**PG 32:2**

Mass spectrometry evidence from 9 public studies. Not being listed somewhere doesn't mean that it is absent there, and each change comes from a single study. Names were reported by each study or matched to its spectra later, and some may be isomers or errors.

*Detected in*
- cultured cells (Pseudomonas aeruginosa); 2 studies
- cultured cells (Chaetoceros tenuissimus); 1 study
- Huh7 cells (Homo sapiens); 1 study
- heart left ventricle (Homo sapiens); 1 study
- A549 cells (Homo sapiens); 1 study
- cultured cells (Saccharomyces cerevisiae); 1 study
- leaf (Solanum lycopersicum); 1 study
- ocean water column (microbial community); 1 study